PC 34:3

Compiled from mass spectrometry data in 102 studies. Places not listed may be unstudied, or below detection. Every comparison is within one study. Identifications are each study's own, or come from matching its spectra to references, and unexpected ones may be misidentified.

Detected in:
• blood serum (Homo sapiens) [11 studies]
• blood plasma (Homo sapiens) [10 studies]
• liver (Mus musculus) [8 studies]
• blood serum (Mus musculus) [4 studies]
• heart (Mus musculus) [3 studies]
• blood plasma (Macaca mulatta with Plasmodium knowlesi) [2 studies]
• blood plasma (Mus musculus) [2 studies]
• whole body (Anopheles coluzzii with Plasmodium falciparum) [1 study]
• embryo (Anopheles gambiae) [1 study]
• seed (Arabidopsis thaliana) [1 study]
• root (Arabidopsis thaliana) [1 study]
• shoot (Arabidopsis thaliana) [1 study]
• seedling (Arabidopsis thaliana) [1 study]
• wing (Bombyx mori) [1 study]
• BmN cells (Bombyx mori) [1 study]
• milk (Bos grunniens) [1 study]
• milk (Bos taurus) [1 study]
• milk (Bubalus bubalis) [1 study]
• young adult (Caenorhabditis elegans) [1 study]
• whole organism (Caenorhabditis elegans) [1 study]
• adult (Caenorhabditis elegans) [1 study]
• milk (Camelus bactrianus) [1 study]
• liver (Canis lupus familiaris) [1 study]
• lung (Canis lupus familiaris) [1 study]
• lung (Canis lupus familiaris with Toxocara canis) [1 study]
• milk (Capra hircus) [1 study]
• seed (Chenopodium album) [1 study]
• seed (Chenopodium formosanum) [1 study]
• seed (Chenopodium quinoa) [1 study]
• whole adult fly (Drosophila melanogaster) [1 study]
• milk (Equus asinus) [1 study]
• milk (Equus caballus) [1 study]
• blood plasma (Gadus morhua) [1 study]
• peripheral blood mononuclear cells (Homo sapiens) [1 study]
• blood (Homo sapiens) [1 study]
• foreskin fibroblasts (Homo sapiens) [1 study]
• Huh7 cells (Homo sapiens) [1 study]
• HL-60 cells (Homo sapiens) [1 study]
• iPSC-derived neural cells (Homo sapiens) [1 study]
• skeletal muscle (Homo sapiens) [1 study]
• heart left ventricle (Homo sapiens) [1 study]
• colorectal tumor (Homo sapiens) [1 study]
• neuroblastoma PDX-derived organoid cells (Homo sapiens) [1 study]
• colon (Homo sapiens) [1 study]
• kidney (Homo sapiens) [1 study]
• breast milk (Homo sapiens) [1 study]
• breast (Homo sapiens) [1 study]
• colorectal cancer organoids (Homo sapiens) [1 study]
• lung (Homo sapiens) [1 study]
• HEK293 cells (Homo sapiens) [1 study]
• blood plasma (Homo sapiens with Plasmodium falciparum) [1 study]
• milk (Homo sapiens) [1 study]
• esophageal squamous cell carcinoma cells (Homo sapiens) [1 study]
• regulatory T cells (Homo sapiens) [1 study]
• OVCAR-8 cells (Homo sapiens) [1 study]
• monocyte-derived macrophages (Homo sapiens with Mycobacterium tuberculosis) [1 study]
• promastigotes (Leishmania donovani) [1 study]
• colon (Macaca fascicularis) [1 study]
• blood plasma (Macaca fascicularis with Plasmodium knowlesi) [1 study]
• bone marrow plasma (Macaca fascicularis with Plasmodium knowlesi) [1 study]
• blood plasma (Macaca mulatta with Plasmodium coatneyi) [1 study]
• bone marrow plasma (Macaca mulatta with Plasmodium knowlesi) [1 study]
• hepatopancreas (Macrobrachium rosenbergii) [1 study]
• gastrocnemius muscle (Mus musculus) [1 study]
• tumor-associated macrophages (Mus musculus) [1 study]
• hepatocytes (Mus musculus) [1 study]
• colon contents (Mus musculus) [1 study]
• colon contents (Mus musculus with Toxoplasma gondii) [1 study]
• intestinal contents (Mus musculus) [1 study]
• intestinal contents (Mus musculus with Escherichia coli) [1 study]
• inner ear (Mus musculus) [1 study]
• CD8-positive T cells (Mus musculus) [1 study]
• brown adipose tissue (Mus musculus) [1 study]
• ovary (Mytilus edulis) [1 study]
• testis (Mytilus edulis) [1 study]
• skeletal muscle satellite cells (Ovis aries) [1 study]
• milk (Ovis aries) [1 study]
• blood serum (Rattus norvegicus) [1 study]
• feces (Rattus norvegicus) [1 study]
• blood plasma (Rattus norvegicus) [1 study]
• liver (Rattus norvegicus) [1 study]
• leaf (Solanum lycopersicum) [1 study]
• blood serum (Sus scrofa) [1 study]
• oocytes (Sus scrofa) [1 study]
• milk (Sus scrofa) [1 study]
• pasture forage (microbial community) [1 study]
• ocean water column (microbial community) [1 study]

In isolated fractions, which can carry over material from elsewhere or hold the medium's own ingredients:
• liver, microsomes (Gadus morhua) [1 study]
• blood plasma, very-low-density lipoproteins (Homo sapiens) [1 study]
• bone marrow, blood plasma (Macaca mulatta with Plasmodium knowlesi) [1 study]
• hepatocytes, lipid droplets (Mus musculus) [1 study]

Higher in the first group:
• splenic CD8+ T cells from 8-week-old C57BL/6J mice, cultured in vitro | 12 h activation vs naive (0 h) | 2.1× (n=3)
• splenic CD8+ T cells from 8-week-old C57BL/6J mice, cultured in vitro | 24 h activation vs naive (0 h) | 1.7× (n=3)
• splenic CD8+ T cells from 8-week-old C57BL/6J mice, cultured in vitro | 48 h activation vs naive (0 h) | 3× (n=3)
• splenic CD8+ T cells from 8-week-old C57BL/6J mice, cultured in vitro | 96 h after activation vs naive (0 h) | 2.6× (n=3)
• colonic contents of female C57BL/6J mice | acute Toxoplasma gondii ME49 infection (day 10) vs PBS-gavaged uninfected | 47× (n=6)

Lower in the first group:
• human blood serum | chronic hepatitis B HBeAg-negative phase vs healthy | 1.6× (n=18)

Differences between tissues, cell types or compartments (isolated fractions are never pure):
• Homo sapiens colon | right-sided vs left-sided tubular adenocarcinoma | 3.1× lower (n=10)